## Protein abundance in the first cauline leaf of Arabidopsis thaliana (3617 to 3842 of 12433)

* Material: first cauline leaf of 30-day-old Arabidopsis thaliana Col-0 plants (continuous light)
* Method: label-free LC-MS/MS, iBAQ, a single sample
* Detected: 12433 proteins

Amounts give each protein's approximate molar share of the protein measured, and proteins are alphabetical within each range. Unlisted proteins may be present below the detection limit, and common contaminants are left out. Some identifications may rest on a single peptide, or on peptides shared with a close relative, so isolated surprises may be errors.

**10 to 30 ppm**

| symbol | protein id | protein name |
| --- | --- | --- |
| 4CL1 | Q42524 | 4-coumarate--CoA ligase 1 |
| AAPT1 | O82567 | Choline/ethanolaminephosphotransferase 1 |
| ABCG11 | Q8RXN0 | ABC transporter G family member 11 |
| ACA10 | Q9SZR1 | Calcium-transporting ATPase 10, plasma membrane-type |
| AGD8 | Q8H100 | Probable ADP-ribosylation factor GTPase-activating protein AGD8 |
| AGO4 | Q9ZVD5 | Protein argonaute 4 |
| AHL | Q38945 | 3',5'-bisphosphate nucleotidase AHL |
| AIG2LD | A8MRP2 | AIG2-like protein D |
| AKHSDH2 | O81852 | Bifunctional aspartokinase/homoserine dehydrogenase 2, chloroplastic |
| AL3 | Q9M2B4 | PHD finger protein ALFIN-LIKE 3 |
| ALIS3 | Q9SLK2 | ALA-interacting subunit 3 |
| AMC1 | Q7XJE6 | Metacaspase-1 |
| AOX1B | O23913 | Ubiquinol oxidase 1b, mitochondrial |
| AP17 | Q84WL9 | AP-2 complex subunit sigma |
| AP5M | Q8W0Z6 | AP-5 complex subunit mu |
| ARASP | O80885 | Membrane metalloprotease ARASP, chloroplastic |
| ARC6 | Q9FIG9 | Protein ACCUMULATION AND REPLICATION OF CHLOROPLASTS 6, chloroplastic |
| ARP2 | P22738 | Large ribosomal subunit protein uL3y |
| ASB1 | Q42565 | Anthranilate synthase beta subunit 1, chloroplastic |
| AT14A | AT3G28300 |  |
| At1g07560 | C0LGD9 | Probable LRR receptor-like serine/threonine-protein kinase At1g07560 |
| At1g11303 | Q9SXB5 | G-type lectin S-receptor-like serine/threonine-protein kinase At1g11303 |
| AT1G19140 | AT1G19140 |  |
| At1g19690 | AT1G19690 | At1g19690 |
| At1g22850 | AT1G22850 | (thale cress) hypothetical protein |
| At1g27530 | Q9SXC8 | Ubiquitin-fold modifier-conjugating enzyme 1 |
| At1g28600 | Q94F40 | GDSL esterase/lipase At1g28600 |
| At1g29840 | AT1G29840 | Alpha/beta-Hydrolases superfamily protein |
| At1g31850 | Q9C6S7 | Probable methyltransferase PMT20 |
| AT1G34220 | AT1G34220 |  |
| At1g36280 | AT1G36280 | Adenylosuccinate lyase |
| At1g59710 | AT1G59710 | Actin cross-linking protein (DUF569) |
| At1g64760 | Q6NKW9 | Glucan endo-1,3-beta-glucosidase 8 |
| At1g66680 | AT1G66680 | AR401 |
| At1g73170 | AT1G73170 | P-loop containing nucleoside triphosphate hydrolases superfamily protein |
| AT1G77420 | AT1G77420 |  |
| At1g80500 | AT1G80500 | Trafficking protein particle complex subunit 2 |
| At2g01190 | AT2G01190 | AT2G01190 protein |
| At2g01755 | AT2G01755 | DUF7734 domain-containing protein |
| At2g15320 | AT2G15320 | Leucine-rich repeat (LRR) family protein |
| At2g16630 | AT2G16630 | Uncharacterized protein At2g16630 |
| At2g18510 | AT2G18510 | Splicing factor 3B subunit 4 |
| At2g19780 | AT2G19780 | Cell wall hydroxyproline-rich glycoprotein |
| At2g23820 | AT2G23820 | 5'-deoxynucleotidase |
| At2g30720 | AT2G30720 | Uncharacterized protein At2g30720 |
| At2g30930 | AT2G30930 | Expressed protein |
| At2g32640 | AT2G32640 | Uncharacterized protein At2g32640 |
| At2g32650 | AT2G32650 | At2g32650 |
| At2g34160 | O22969 | Uncharacterized protein At2g34160 |
| At2g38770 | AT2G38770 | Uncharacterized protein At2g38770 |
| At2g39795 | Q8W487 | Uncharacterized protein At2g39795, mitochondrial |
| AT2G40316 | AT2G40316 |  |
| At2g42710 | AT2G42710 | Uncharacterized protein At2g42710 |
| At2g42975 | AT2G42975 | (thale cress) hypothetical protein |
| At2g45060 | AT2G45060 | Alanine-tRNA ligase |
| At3g01060 | AT3G01060 | Lysine-tRNA ligase |
| At3g04890 | AT3G04890 | AT3G04890 protein |
| At3g07570 | Q0WRW8 | Cytochrome b561 and DOMON domain-containing protein At3g07570 |
| AT3G09980 | AT3G09980 |  |
| At3g10840 | AT3G10840 | Alpha/beta-Hydrolases superfamily protein |
| At3g13150 | Q9LK58 | Pentatricopeptide repeat-containing protein At3g13150 |
| At3g16760 | AT3G16760 | At3g16760 |
| At3g17770 | AT3G17770 | At3g17770 |
| At3g18270 | AT3G18270 | Dipeptide epimerase |
| At3g18410 | Q94C12 | NADH dehydrogenase [ubiquinone] 1 beta subcomplex subunit 10-B |
| At3g19340 | AT3G19340 | Aminopeptidase (DUF3754) |
| At3g21600 | AT3G21600 | Senescence/dehydration-associated protein-like protein |
| At3g50520 | Q9SCS3 | Phosphoglycerate mutase-like protein 4 |
| At3g52470 | AT3G52470 | (thale cress) hypothetical protein |
| AT3G62650 | AT3G62650 |  |
| AT3G63160 | AT3G63160 |  |
| At3g63260 | AT3G63260 | non-specific serine/threonine protein kinase |
| At4g00090 | AT4G00090 | AT4g00090/F6N15_8 |
| At4g03150 | AT4G03150 | Uncharacterized protein |
| At4g12130 | Q8L733 | Putative transferase At4g12130, mitochondrial |
| At4g13720 | Q8L968 | Inosine triphosphate pyrophosphatase |
| At4g16180 | AT4G16180 | Uncharacterized protein |
| At4g20930 | Q9SUC0 | Probable 3-hydroxyisobutyrate dehydrogenase, mitochondrial |
| At4g24330 | AT4G24330 | At4g24330 |
| At4g26620 | AT4G26620 | Sucrase-like protein |
| At4g32285 | Q8S9J8 | Probable clathrin assembly protein At4g32285 |
| At4g32605 | AT4G32605 | AT4G32605 protein |
| At4g37560 | AT4G37560 | Acetamidase/Formamidase family protein |
| At5g01260 | AT5G01260 | Carbohydrate-binding-like fold |
| At5g04440 | AT5G04440 | (thale cress) hypothetical protein |
| AT5G06260 | AT5G06260 |  |
| At5g06660 | AT5G06660 | Calcium load-activated calcium channel |
| At5g11900 | AT5G11900 | Translation machinery-associated protein 22 |
| At5g11910 | AT5G11910 | Alpha/beta-Hydrolases superfamily protein |
| At5g14540 | AT5G14540 | AT5G14540 protein |
| At5g16150 | Q56ZZ7 | Plastidic glucose transporter 4 |
| AT5G17070 | AT5G17070 |  |
| At5g18200 | Q9FK51 | ADP-glucose phosphorylase |
| At5g22880 | Q9FFC0 | Histone H2B.10 |
| At5g40190 | AT5G40190 | RNA ligase/cyclic nucleotide phosphodiesterase family protein |
| At5g50100 | Q8W485 | Uncharacterized protein At5g50100, chloroplastic |
| At5g53620 | AT5G53620 | DUF7725 domain-containing protein |
| At5g58640 | AT5G58640 | (thale cress) hypothetical protein |
| At5g61820 | AT5G61820 | Stress up-regulated Nod 19 protein |
| At5g62840 | AT5G62840 | Phosphoglycerate mutase family protein |
| At5g67290 | AT5G67290 | Uncharacterized protein At5g67290 |
| ATG18A | Q93VB2 | Autophagy-related protein 18a |
| ATJ2 | P42825 | Chaperone protein dnaJ 2 |
| ATR1 | Q9SB48 | NADPH--cytochrome P450 reductase 1 |
| BAM6 | Q8L762 | Beta-amylase 6 |
| BGLU16 | Q9M1D0 | Beta-glucosidase 16 |
| BHLH70 | O81037 | Transcription factor bHLH70 |
| BIP3 | Q8H1B3 | Heat shock 70 kDa protein BIP3 |
| BIR2 | Q9LSI9 | Inactive LRR receptor-like serine/threonine-protein kinase BIR2 |
| BOB1 | Q9LV09 | Protein BOBBER 1 |
| BON2 | Q5S1W2 | Protein BONZAI 2 |
| BSK3 | Q8W4L3 | Serine/threonine-protein kinase BSK3 |
| CALS9 | Q9SFU6 | Callose synthase 9 |
| CAMTA3 | Q8GSA7 | Calmodulin-binding transcription activator 3 |
| CAR10 | Q9ZVF1 | Protein C2-DOMAIN ABA-RELATED 10 |
| CCR4-3 | Q9LS39 | Carbon catabolite repressor protein 4 homolog 3 |
| CIPK26 | Q84VQ3 | CBL-interacting serine/threonine-protein kinase 26 |
| CLPC2 | Q9SXJ7 | Chaperone protein ClpC2, chloroplastic |
| CLPX1 | Q9FK07 | CLP protease regulatory subunit CLPX1, mitochondrial |
| CPK10 | Q9M9V8 | Calcium-dependent protein kinase 10 |
| CPK24 | Q9SIQ7 | Calcium-dependent protein kinase 24 |
| CPK29 | Q8RWL2 | Calcium-dependent protein kinase 29 |
| CPN60B3 | C0Z361 | Chaperonin 60 subunit beta 3, chloroplastic |
| CSLG3 | Q0WVN5 | Cellulose synthase-like protein G3 |
| CSN1 | P45432 | COP9 signalosome complex subunit 1 |
| CUL4 | Q8LGH4 | Cullin-4 |
| CYB | Q9FVU0 | Transmembrane emp24 domain-containing protein p24delta4 |
| CYP21-1 | O49605 | Peptidyl-prolyl cis-trans isomerase CYP21-1 |
| CYS5 | Q41916 | Cysteine proteinase inhibitor 5 |
| DER2.1 | Q8VZ96 | Derlin-2.1 |
| DHDPS1 | Q9LZX6 | 4-hydroxy-tetrahydrodipicolinate synthase 1, chloroplastic |
| DPB2 | Q500V9 | DNA polymerase epsilon subunit B |
| EPSIN2 | Q67YI9 | Clathrin interactor EPSIN 2 |
| ERD3 | Q94II3 | Probable methyltransferase PMT21 |
| EXPA3 | O80932 | Expansin-A3 |
| FAD7 | P46310 | sn-2 acyl-lipid omega-3 desaturase (ferredoxin), chloroplastic |
| FMOGS-OX5 | A8MRX0 | Flavin-containing monooxygenase FMO GS-OX5 |
| FTSH3 | Q84WU8 | ATP-dependent zinc metalloprotease FTSH 3, mitochondrial |
| FTSHI4 | F4KF14 | Probable inactive ATP-dependent zinc metalloprotease FTSHI 4, chloroplastic |
| GAUT1 | Q9LE59 | Polygalacturonate 4-alpha-galacturonosyltransferase |
| GLCNAC1PUT1 | Q940S3 | UDP-N-acetylglucosamine diphosphorylase 1 |
| GTL1 | Q9C882 | Trihelix transcription factor GTL1 |
| HISN5B | O23346 | Imidazoleglycerol-phosphate dehydratase 2, chloroplastic |
| HMGCL | O81027 | Hydroxymethylglutaryl-CoA lyase, mitochondrial |
| HSBP | Q8GW48 | Heat shock factor-binding protein |
| HSP23.5 | Q9FGM9 | 23.5 kDa heat shock protein, mitochondrial |
| IPUT1 | Q8GWB7 | Inositol phosphorylceramide glucuronosyltransferase 1 |
| KIN14B | Q9FKP4 | Kinesin-like protein KIN-14B |
| KUA1 | Q9LVS0 | Transcription factor KUA1 |
| LCB1 | Q94IB8 | Long chain base biosynthesis protein 1 |
| LIF2 | Q9ASP6 | Heterogeneous nuclear ribonucleoprotein Q |
| LOX1 | Q06327 | Linoleate 9S-lipoxygenase 1 |
| LPCAT1 | F4IDU4 | Lysophospholipid acyltransferase 1 |
| MBD6 | Q9LTJ1 | Methyl-CpG-binding domain-containing protein 6 |
| MDH2 | P57106 | Malate dehydrogenase 2, cytoplasmic |
| MED4 | Q9LZ00 | Mediator of RNA polymerase II transcription subunit 4 |
| MES14 | Q9FVW3 | Putative methylesterase 14, chloroplastic |
| ML5 | Q8VWF5 | Protein MEI2-like 5 |
| MNS3 | Q93Y37 | Mannosyl-oligosaccharide 1,2-alpha-mannosidase MNS3 |
| MORF5 | Q9C7Y2 | Multiple organellar RNA editing factor 5, chloroplastic/mitochondrial |
| MPK8 | Q9LM33 | Mitogen-activated protein kinase 8 |
| MSRB3 | Q9M0Z6 | Peptide methionine sulfoxide reductase B3 |
| MUB3 | Q9SW27 | Membrane-anchored ubiquitin-fold protein 3 |
| MYB5 | Q38850 | Transcription repressor MYB5 |
| NAP1;3 | Q94K07 | Nucleosome assembly protein 1;3 |
| NFYC9 | Q8L4B2 | Nuclear transcription factor Y subunit C-9 |
| NIFU2 | Q93W20 | NifU-like protein 2, chloroplastic |
| NIFU5 | Q9C8J2 | NifU-like protein 5, mitochondrial |
| NUDT26 | Q9CAF2 | Nudix hydrolase 26, chloroplastic |
| OEP21A | Q6ID99 | Outer envelope pore protein 21A, chloroplastic |
| OPT3 | O23482 | Oligopeptide transporter 3 |
| ORLIKE | Q8VYD8 | Protein ORANGE-LIKE, chloroplastic |
| P4H7 | Q8L970 | Probable prolyl 4-hydroxylase 7 |
| P4H9 | Q8VZJ7 | Probable prolyl 4-hydroxylase 9 |
| PABN2 | Q9FJN9 | Polyadenylate-binding protein 2 |
| PAM68 | O49668 | Protein PAM68, chloroplastic |
| PAM71 | Q94AX5 | Protein PAM71, chloroplastic |
| PAP12 | Q38924 | Fe(3+)-Zn(2+) purple acid phosphatase 12 |
| PDE338 | Q9M9H4 | Protein PIGMENT DEFECTIVE 338, chloroplastic |
| PER3 | O23044 | Peroxidase 3 |
| PES2 | Q9LW26 | Phytyl ester synthase 2, chloroplastic |
| PEX11C | Q9LQ73 | Peroxisomal membrane protein 11C |
| PFK4 | Q9FKG3 | ATP-dependent 6-phosphofructokinase 4, chloroplastic |
| PGLP2 | Q8GWU0 | Phosphoglycolate phosphatase 2 |
| PIRL9 | Q8VYG9 | Plant intracellular Ras-group-related LRR protein 9 |
| PLIM2A | O80839 | LIM domain-containing protein PLIM2a |
| PLR3 | O65679 | Probable pinoresinol-lariciresinol reductase 3 |
| PMP | AT3G24160 |  |
| PPCS1 | Q8GXR5 | Phosphopantothenate--cysteine ligase 1 |
| PRMT10 | Q9MAT5 | Protein arginine N-methyltransferase PRMT10 |
| PVA13 | Q84WW5 | Vesicle-associated protein 1-3 |
| PYRR | Q9STY4 | Riboflavin biosynthesis protein PYRR, chloroplastic |
| QS | Q9FGS4 | Quinolinate synthase, chloroplastic |
| RABA5A | Q9FGK5 | Ras-related protein RABA5a |
| RABC2A | O49841 | Ras-related protein RABC2a |
| RBP47B' | Q8VXZ9 | Polyadenylate-binding protein RBP47B' |
| RDL2 | Q9LT77 | Probable cysteine protease RDL2 |
| REP | Q8LLD4 | Rab escort protein 1 |
| RLPH2 | Q9SR62 | Tyrosine-protein phosphatase RLPH2 |
| RPL18AD | Q8L7K0 | Large ribosomal subunit protein eL20w |
| RPP1A | Q8LCW9 | Large ribosomal subunit protein P1w |
| RPS17D | Q9LZ17 | Small ribosomal subunit protein eS17w |
| RPS26C | Q9LYK9 | Small ribosomal subunit protein eS26x |
| RTNLB8 | Q9SS37 | Reticulon-like protein B8 |
| SAE2 | Q9SJT1 | SUMO-activating enzyme subunit 2 |
| SAT5 | Q42538 | Serine acetyltransferase 5 |
| SCL30A | Q9LHP2 | Serine/arginine-rich SC35-like splicing factor SCL30A |
| SDR2b | Q9ZUH5 | Short-chain dehydrogenase/reductase 2b |
| SEC5A | Q8S3U9 | Exocyst complex component SEC5A |
| SMD1A | Q9SSF1 | Small nuclear ribonucleoprotein SmD1a |
| SOBIR1 | Q9SKB2 | Leucine-rich repeat receptor-like serine/threonine/tyrosine-protein kinase SOBIR1 |
| SPS2 | Q9FY54 | Probable sucrose-phosphate synthase 2 |
| SRK2C | Q9M9E9 | Serine/threonine-protein kinase SRK2C |
| SRP-54C | P49967 | Signal recognition particle subunit SRP54 3 |
| TOM20-4 | P82805 | Mitochondrial import receptor subunit TOM20-4 |
| TRS130 | F4K0C4 | Trafficking protein particle complex II-specific subunit 130 homolog |
| TRX9 | Q9C9Y6 | Thioredoxin H9 |
| TTL | Q9LVM5 | Uric acid degradation bifunctional protein TTL |
| UGE4 | Q9C7W7 | UDP-glucose 4-epimerase 4 |
| UGT84A4 | O23402 | UDP-glycosyltransferase 84A4 |
| UGT87A2 | O64733 | UDP-glycosyltransferase 87A2 |
| UPF1 | Q9FJR0 | Regulator of nonsense transcripts 1 homolog |
| VIP1 | Q9MA75 | Transcription factor VIP1 |
| VPS11 | Q9SJ40 | Vacuolar protein-sorting-associated protein 11 homolog |
| VPS53 | Q0WQF4 | Vacuolar protein sorting-associated protein 53 A |
| YSL6 | Q6R3K6 | Probable metal-nicotianamine transporter YSL6 |